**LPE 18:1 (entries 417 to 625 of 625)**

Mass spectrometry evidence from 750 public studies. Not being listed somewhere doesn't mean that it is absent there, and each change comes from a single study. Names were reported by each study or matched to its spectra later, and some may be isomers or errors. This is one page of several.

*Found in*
  leaf (Ranunculus acris): 1 study
  fine root (Ranunculus acris): 1 study
  colon (Rattus norvegicus): 1 study
  kidney (Rattus norvegicus): 1 study
  myocardium (Rattus norvegicus): 1 study
  trigeminal nucleus caudalis (Rattus norvegicus): 1 study
  intestinal contents (Rattus norvegicus): 1 study
  INS-1 cells (Rattus norvegicus): 1 study
  CTX TNA2 cells (Rattus norvegicus): 1 study
  inguinal white adipose tissue (Rattus norvegicus): 1 study
  feces (Rhinolophus ferrumequinum): 1 study
  flower (Salix songarica): 1 study
  leaf (Salix songarica): 1 study
  cultured cells (Schizosaccharomyces pombe): 1 study
  intestine (Seriola dumerili): 1 study
  midgut (Sesamia inferens): 1 study
  liver (Silurus meridionalis): 1 study
  intestinal contents (Siniperca chuatsi): 1 study
  fruit (Solanum lycopersicum): 1 study
  leaf (Solanum tuberosum with Phytophthora infestans): 1 study
  seed (Sorghum bicolor): 1 study
  root (Sorghum bicolor): 1 study
  oocytes (Sus scrofa): 1 study
  cervix (Sus scrofa): 1 study
  endometrium (Sus scrofa): 1 study
  colon contents (Sus scrofa): 1 study
  backfat (Sus scrofa): 1 study
  jejunum (Sus scrofa): 1 study
  abdominal subcutaneous adipose tissue (Sus scrofa): 1 study
  perivascular adipose tissue (Sus scrofa): 1 study
  bone marrow adipose tissue (Sus scrofa): 1 study
  mesenteric adipose tissue (Sus scrofa): 1 study
  epicardial adipose tissue (Sus scrofa): 1 study
  omental adipose tissue (Sus scrofa): 1 study
  intermuscular adipose tissue (Sus scrofa): 1 study
  mammary adipose tissue (Sus scrofa): 1 study
  pericardial adipose tissue (Sus scrofa): 1 study
  perirenal adipose tissue (Sus scrofa): 1 study
  retroperitoneal adipose tissue (Sus scrofa): 1 study
  spleen-associated adipose tissue (Sus scrofa): 1 study
  placenta (Sus scrofa): 1 study
  longissimus dorsi muscle (Sus scrofa): 1 study
  heart (Sus scrofa): 1 study
  liver (Sus scrofa): 1 study
  ileum (Sus scrofa): 1 study
  leaf (Taraxacum officinale): 1 study
  fine root (Taraxacum officinale): 1 study
  pupa (Telenomus remus): 1 study
  larva (Tenebrio molitor): 1 study
  larva (Thitarodes xiaojinensis): 1 study
  larva (Thitarodes xiaojinensis with Ophiocordyceps sinensis): 1 study
  feces (Trachemys scripta elegans): 1 study
  fruiting body (Tremella fuciformis): 1 study
  leaf (Trisetum flavescens): 1 study
  fine root (Trisetum flavescens): 1 study
  anther (Triticum aestivum): 1 study
  anther (Triticum aestivum with Fusarium graminearum): 1 study
  blubber (Tursiops truncatus): 1 study
  mycelium (Verticillium dahliae): 1 study
  cultured cells (Vibrio harveyi): 1 study
  leaf (Vicia cracca): 1 study
  fine root (Vicia cracca): 1 study
  flower (Vitex negundo): 1 study
  stem (Vitex negundo): 1 study
  leaf (Vitex negundo): 1 study
  cultured cells (Yarrowia lipolytica): 1 study
  soil (microbial community): 1 study
  pasture forage (microbial community): 1 study
  enrichment culture (microbial community): 1 study
  facial skin (microbial community with Mus musculus): 1 study
  rhizosphere soil (microbial community with Zea mays): 1 study
  anaerobic microcosm (microbial community): 1 study
  plastisphere (microbial community): 1 study
  rhizosphere soil (microbial community with Carthamus tinctorius): 1 study
  agricultural soil (microbial community): 1 study
  compost (microbial community with Agaricus bisporus): 1 study
  rhizosphere (microbial community with Nicotiana tabacum): 1 study
  fermented soybean (microbial community with Glycine max): 1 study
  fermented vegetable (microbial community with Brassica napus with Allium chrysanthum): 1 study
  supragingival dental plaque (microbial community with Homo sapiens): 1 study
  stinky tofu brine (microbial community with Glycine max): 1 study
  lake water (microbial community): 1 study

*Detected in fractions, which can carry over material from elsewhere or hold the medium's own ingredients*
  root exudates (Brassica rapa): 1 study
  duodenum, mucus (Camelus bactrianus): 1 study
  jejunum, mucus (Camelus bactrianus): 1 study
  ileum, mucus (Camelus bactrianus): 1 study
  flight muscle, mitochondria (Drosophila melanogaster): 1 study
  culture medium (Enterobacter ludwigii): 1 study
  fruit, extracellular vesicles (Hippophae rhamnoides): 1 study
  urine, extracellular vesicles (Homo sapiens): 1 study
  glioblastoma stem cells, culture medium (Homo sapiens): 1 study
  glioblastoma stem cells, culture medium (Homo sapiens with Rattus norvegicus): 1 study
  gastric cancer organoids, culture medium (Homo sapiens): 1 study
  Caco-2 cells, culture medium (Homo sapiens): 1 study
  U251 cells, Golgi apparatus (Homo sapiens): 1 study
  U251 cells, endoplasmic reticulum (Homo sapiens): 1 study
  brain, Golgi apparatus (Homo sapiens): 1 study
  brain, synaptic junctions (Mus musculus): 1 study
  brain organoids, culture medium (Rattus norvegicus): 1 study
  brain, crude synaptosomal fraction (Rattus norvegicus): 1 study
  brain, synaptosomes (Rattus norvegicus): 1 study
  brain, synaptic junctions (Rattus norvegicus): 1 study
  cultured cells, extracellular vesicles (Shewanella oneidensis): 1 study
  root exudates (Zostera marina): 1 study

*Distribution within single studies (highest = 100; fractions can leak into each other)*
  Capsicum annuum: seed 100, fruit stalk 5, calyx 4, pericarp 3, down to placenta 2
  Rattus norvegicus: fractions of brain: crude synaptosomal fraction 100, synaptic junctions 38, synaptosomes 25
  Vitex negundo: leaf 100, stem 98, flower 35
  Camellia lanceoleosa: seed kernel 100, seed coat 48, root 17, stem 16, down to leaf 3

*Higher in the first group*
  blood plasma of C57BL/6J mice | LIDPAD MASLD diet vs control diet, both with sham injections | 2.8x (n=4)
  citrate blood plasma from adults | critical vs non-critical COVID-19 | 2.6x (n=18)
  blood serum of mice | control purified diet vs chow, at baseline (0 h) | 1.5x (n=5)
  blood serum of mice | ketogenic diet vs chow, at baseline (0 h) | 1.6x (n=5)
  human serum | chronic kidney disease vs healthy | 1.6x (n=9)
  blood serum of Holstein dairy cattle | lactating cows vs heifers, both under normal conditions | 1.6x (n=6)
  human blood serum from fasting adults | type 2 diabetes vs healthy | 1.6x (n=20)
  megakaryocytes differentiated in culture with thrombopoietin from bone marrow cells of C57BL/6J mice | day 3 vs day 1 of megakaryocyte differentiation | 3.1x (n=3)
  megakaryocytes differentiated in culture with thrombopoietin from bone marrow cells of C57BL/6J mice | day 7 vs day 1 of megakaryocyte differentiation | 2.5x (n=3)
  bulbils of field-grown Tiegun yam (Dioscorea polystachya) | expansion stage (115 days) vs initiation stage (70 days) | 5.3x (n=6)
  colon tissue of mice | pre-IBD (high-fat diet plus antibiotics) vs healthy control | 1.7x (n=6)
  Schizosaccharomyces pombe cells | cwh43 G753R mutant vs wild type | 2.2x (n=4)
  Mycolicibacterium smegmatis mc2 155 cells grown to mid-log phase in 7H9 medium | patA deletion vs wild type | 2.4x (n=6)
  duodenal contents of male C57BL/6 mice | 30% alcohol (8 weeks) vs no alcohol | 3.3x (n=6)
  embryos of developing Juglans mandshurica fruit | 50 vs 30 days after pollination | 3.6x (n=3)
  SV40 large T-immortalized mouse embryonic fibroblasts | TOFA (8 h) vs DMSO | 2.2x (n=3)
  SV40 large T-immortalized mouse embryonic fibroblasts | TOFA plus erastin vs erastin alone (8 h) | 1.8x (n=3)
  colonic feces of Sprague-Dawley rats | podophyllotoxin vs control | 3000x (n=7)
  feces of mice | antibiotic treatment vs none, both PRV-infected (2 dpi) | 3x (n=4)
  feces of adults | functional constipation vs healthy | 1.8x (n=21)
  colon feces of adult male C57BL/6J mice | subarachnoid hemorrhage vs sham (24 h) | 2x (n=7)
  black soybeans during Sojae Semen Praeparatum fermentation | day 5 pre-fermentation vs day 0 steamed beans | 85x (n=3)
  groats of field-grown oat (Avena sativa) cultivars Balado, Gerald, Mascani and Tardis | 250 vs 0 kg N/ha applied nitrogen, ADAS Rosemaund 2014 | 6.3x (n=7)
  groats of field-grown oat (Avena sativa) cultivars Balado, Gerald, Mascani and Tardis | 200 vs 0 kg N/ha applied nitrogen, Lydbury North 2014 | 6.4x (n=12)
  hippocampus of male C57BL/6J mice | chronic unpredictable mild stress (4 weeks) vs unstressed control | 1.6x (n=6)
  whole larvae of the parasitic nematode Anisakis simplex | L4 larvae (from dolphin) vs L3 larvae (from hake) | 3.6x (n=4)
  liver of young male C57BL/6J mice | modified 30% cellulose fiber diet vs regular diet | 1.6x (n=5)
  megakaryocytes from bone marrow of C57BL/6J mice | FSG67 vs DMSO vehicle, both 7 days with thrombopoietin | 2x (n=3)
  megakaryocytes from bone marrow of C57BL/6J mice | Triacsin C vs DMSO vehicle, both 7 days with thrombopoietin | 2.9x (n=3)
  dorsolateral prostate lobes of 24-week-old FVB mice | Hi-MYC vs wild type, both on control diet | 14x (n=6)
  dorsolateral prostate lobes of 24-week-old FVB mice | Hi-MYC vs wild type, both on high-fat diet | 24x (n=6)
  whole bodies of the parasitoid wasp Lysiphlebia japonica dissected from cotton-melon aphids | pupae vs 3-day-old larvae | 1.9x (n=6)
  rhizosphere soil of flowering safflower (Carthamus tinctorius) in field plots in Yunnan | tobacco–safflower rotation at Longpan vs soybean–safflower rotation at Chenghai | 6.4x (n=6)
  rhizosphere soil of flowering safflower (Carthamus tinctorius) in field plots in Yunnan | apple orchard intercropping at Lijiang vs soybean–safflower rotation at Chenghai | 10x (n=6)
  roots of alfalfa (Medicago sativa) seedlings | 7 d drought vs well watered, cultivar Ganon 3 | 4.3x (n=6)
  roots of alfalfa (Medicago sativa) seedlings | 1 d rewatering after drought vs drought, cultivar WL168 | 1.9x (n=6)
  developing seeds (R6 stage) of field-grown Glycine max | high-oil cultivar Liaodou 90 vs high-protein cultivar Liaodou 84 | 3.5x (n=6)
  mature grains of Amaranthus cruentus | cultivar Hopi Red Dye vs Golden Giant | 2x (n=3)
  tubers of 'Tiegun' yam (Dioscorea polystachya) | 150 vs 90 days after planting | 3.2x (n=6)
  tubers of 'Tiegun' yam (Dioscorea polystachya) | 180 vs 90 days after planting | 2.6x (n=6)
  endoplasmic reticulum-enriched fractions from human U251 glioma cells | IDH1 R132H vs IDH1 wild-type | 2x (n=3)
  endoplasmic reticulum-enriched fractions from human U251 glioma cells | IDH1 R132C vs IDH1 wild-type | 2.1x (n=3)
  bodies (thorax and abdomen) of adult male Drosophila melanogaster (w1118CS) | high sugar diet (7 days) vs control diet, both refed with glucose | 1.9x (n=5)

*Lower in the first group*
  cisplatin-resistant human A2780/DDP ovarian cancer cells | cisplatin (10 µM, 24 h) vs control | 2.3x (n=3)
  human A549 lung carcinoma cells | Newcastle disease virus infection (MOI 3, 24 h) vs mock | 1.7x (n=5)
  human A549 lung adenocarcinoma cells | influenza A H1N1 (WSN) infection vs mock | 1.8x (n=6)
  anthers of Triticum aestivum plants at flowering | Fusarium graminearum co-culture 24 h vs 0 h | 4.6x (n=3)
  biceps femoris muscle of 75-day-old Hezuo pigs | cold exposure (-15 °C, 5 days) vs room temperature (23 °C) | 1.9x (n=6)
  blood plasma of C57BL/6J mice | diet reversion to control diet (4 weeks) vs continued LIDPAD diet with sham | 2.5x (n=4)
  blood plasma of C57BL/6J mice | switch to control diet for 4 weeks vs continued LIDPAD diet, after 8 weeks of LIDPAD | 2.5x (n=4)
  blood plasma of C57BL/6 mice | 1 week of wheel-running exercise vs sedentary | 1.9x (n=3)
  blood serum of BALB/c mice | co-housed with pet store mice (4 weeks) vs specific pathogen-free, BALB/c | 1.8x (n=6)
  serum of Sprague-Dawley rats | podophyllotoxin (20 mg/kg/day) vs control | 2x (n=7)
  brain heart infusion broth culture medium of Fusobacterium mortiferum ATCC 25557 | broth after Fusobacterium mortiferum growth vs uninoculated broth | 14x (n=4)
  cells of Pseudomonas umsongensis strain CR14 | pvdA deletion vs wild type, both grown with 2.0 mg/L cadmium | 1.6x (n=6)
  Candida glabrata cells incubated in DMEM | ACAA1 deletion vs wild type, both 3 h in DMEM | 1.6x (n=6)
  Vibrio harveyi cells | Scytosiphon lomentaria polysaccharides vs untreated | 1.5x (n=6)
  Pseudomonas protegens cells grown in NB medium with 400 mM NaCl to early log phase | algU mutant vs wild type, both under 400 mM NaCl hyperosmotic stress | 3.6x (n=6)
  immortalized mouse embryonic fibroblasts (Pkm2 floxed, Cre-ER) | Pkm2 knockout (4-hydroxytamoxifen-induced Cre-ER) vs wild type | 1.8x (n=4)
  feces of mice | fecal microbiota transplantation vs none after antibiotics, both PRV-infected (2 dpi) | 3.5x (n=4)
  feces of Gansu red deer (Cervus elaphus kansuensis) | wild vs captive red deer | 8.5x (n=6)
  Huang Suan fermented vegetable made from young rapeseed pods and Allium chrysanthum | fermentation day 5 vs day 0 | 9.7x (n=3)
  Huang Suan fermented vegetable made from young rapeseed pods and Allium chrysanthum | fermentation day 10 vs day 0 | 6.8x (n=3)
  Huang Suan fermented vegetable made from young rapeseed pods and Allium chrysanthum | fermentation day 15 vs day 0 | 7.6x (n=3)
  Huang Suan fermented vegetable made from young rapeseed pods and Allium chrysanthum | fermentation day 20 vs day 0 | 9.5x (n=3)
  fruit of cultivated strawberry (Fragaria x ananassa 'Benihoppe') | white vs full red stage, FaCMT3 mutant fruit | 1.8x (n=6)
  hearts of 15-week-old male FVB mice | ErbB2 knock-in plus ERRα knockout vs wild type | 1.8x (n=8)
  hearts of 15-week-old male FVB mice | ErbB2 knock-in plus ERRα knockout vs ErbB2 knock-in alone | 1.8x (n=8)
  human Hep-G2 hepatoblastoma cells | 3-bromopyruvate (2 h) vs water vehicle | 1.8x (n=4)
  human Hep-G2 hepatoblastoma cells | mevastatin (2 h) vs DMSO vehicle | 1.9x (n=4)
  human Hep-G2 hepatoblastoma cells | simvastatin (2 h) vs DMSO vehicle | 2.7x (n=4)
  Ixodes scapularis ISE6 embryonic cells | Borrelia burgdorferi infection (1 h) vs uninfected | 2.2x (n=4)
  kidneys of male C57BL/6J mice | ischemia-reperfusion injury (45 days) vs uninjured, aged mice | 1.7x (n=3)
  phytoplankton from Lake Taihu surface water collected with a 20 µm net | noon (12:00) vs night (2:00) sampling | 2.9x (n=4)
  leaves of 2-month-old greenhouse-grown Amaranthus caudatus plants | cultivar Emerald Tassels vs Coral Fountain | 2.1x (n=3)
  liver of male ICR mice | tetracycline vs saline | 3.2x (n=7)
  pancreatic tissue from patients with pancreatic ductal adenocarcinoma | PDAC tumor vs non-tumor pancreatic tissue | 3.8x (n=33)
  polyps of the moon jellyfish Aurelia coerulea | co-culture with Bacillus SG15 vs seawater, 32 days | 1.5x (n=6)
  roots of field-grown Medicago sativa (alfalfa) on saline-alkali soil | October (5 °C soil, cold acclimation) vs September (20 °C soil), cv. Blue Moon | 3.1x (n=4)
  roots of field-grown Medicago sativa (alfalfa) on saline-alkali soil | cv. Zhaodong vs cv. Blue Moon, September (20 °C soil) | 2.1x (n=4)
  roots of Paeonia lactiflora (white peony) plants | fourth vs first sampling (60 days later), monocropping | 4.7x (n=3)
  roots of Paeonia lactiflora (white peony) plants | fourth vs first sampling (60 days later), tea intercropping | 2.4x (n=3)
  roots of Glycine max plants at 85 days | high-protein low-oil substitution line vs Suinong14 | 3.8x (n=6)
  roots of alfalfa (Medicago sativa) seedlings | 5 d rewatering after drought vs drought, cultivar Ganon 3 | 3.7x (n=6)
  roots of alfalfa (Medicago sativa) seedlings | 7 d drought vs well watered, cultivar WL168 | 4x (n=6)
  roots of alfalfa (Medicago sativa) seedlings | drought-resistant WL168 vs drought-sensitive Ganon 3, both after 7 d drought | 3.8x (n=6)
  developing grains of Sorghum bicolor 32 days after flowering | glutinous cultivar GJH1 vs non-glutinous cultivar BTx623 | 2.8x (n=3)
  seeds of Glycine max at late maturity (100 days) | low-protein high-oil substitution line vs Suinong14 | 3.4x (n=6)
  human semen | men aged 45-54 vs men aged 26-30 | 1.8x (n=30)
  Changsha stinky tofu fermentation brine | 15 days vs 0 days of fermentation | 4.4x (n=6)
  Changsha stinky tofu fermentation brine | 30 days vs 0 days of fermentation | 2.3x (n=6)
  taproots of greenhouse-grown sugarbeet (Beta vulgaris) plants | storage at 12 °C vs 5 °C, both for 40 d | 3.5x (n=6)

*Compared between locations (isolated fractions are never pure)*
  Rattus norvegicus brain | synaptosomes vs crude synaptosomal fraction (P2) | 2.9x lower (n=8)
  Vitex negundo | flower vs stem | 2.4x lower (n=3)
  Vitex negundo | flower vs leaf | 2.1x lower (n=3)
  Camellia lanceoleosa | flower vs leaf | 1.7x higher (n=3)
  Mytilus edulis | ovary vs testis | 4.3x lower (n=43)
  Camellia lanceoleosa | root vs leaf | 6.6x higher (n=3)
  Capsicum annuum | seed vs pericarp | 30x higher (n=3)
  Camellia lanceoleosa | stem vs leaf | 6.3x higher (n=3)
  Homo sapiens U251 cells | endoplasmic reticulum vs Golgi apparatus, IDH1 wild-type cells | 2.4x higher (n=3)